# Cer 40:2

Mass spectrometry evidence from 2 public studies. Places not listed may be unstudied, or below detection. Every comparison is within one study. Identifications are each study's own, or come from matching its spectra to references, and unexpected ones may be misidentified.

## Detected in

- neuroblastoma PDX-derived organoid cells (Homo sapiens)  1 study
- ovary (Mytilus edulis)  1 study
- testis (Mytilus edulis)  1 study

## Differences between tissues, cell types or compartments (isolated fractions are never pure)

- ovary vs testis — Mytilus edulis — 3.7x higher (n=43)